**Strictinin**

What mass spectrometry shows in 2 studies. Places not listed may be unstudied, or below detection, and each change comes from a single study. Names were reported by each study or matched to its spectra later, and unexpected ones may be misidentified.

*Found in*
leaf (Camellia sinensis) [1 study]

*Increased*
kernels of Chinese chestnut (Castanea mollissima) nuts stored at 2 °C; 6 months vs 0 months of storage at 2 °C, cultivar Yanlong: quantified only in Yanlong 6 months (n=3)

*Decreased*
kernels of Chinese chestnut (Castanea mollissima) nuts stored at 2 °C; browning-resistant Yanshanzaofeng vs browning-susceptible Yanlong, after 6 months at 2 °C: 64-fold (n=3)